3-Ethylcatechol sulfate

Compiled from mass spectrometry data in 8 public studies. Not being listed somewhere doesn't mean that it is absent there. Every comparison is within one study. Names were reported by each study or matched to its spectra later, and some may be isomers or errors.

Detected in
* blood plasma (Homo sapiens) — 5 studies
* blood serum (Homo sapiens) — 2 studies
* urine (Homo sapiens) — 1 study